# Acesulfame

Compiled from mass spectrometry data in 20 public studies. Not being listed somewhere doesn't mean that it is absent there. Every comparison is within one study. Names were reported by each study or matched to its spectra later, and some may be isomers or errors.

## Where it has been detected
• urine (Homo sapiens) — 6 studies
• blood serum (Homo sapiens) — 5 studies
• blood plasma (Homo sapiens) — 4 studies
• saliva (Homo sapiens) — 1 study
• colostrum (Homo sapiens) — 1 study
• feces (Homo sapiens) — 1 study
• sputum (Homo sapiens) — 1 study
• follicular fluid (Homo sapiens) — 1 study

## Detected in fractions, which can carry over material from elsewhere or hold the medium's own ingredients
• urine, extracellular vesicles (Homo sapiens) — 1 study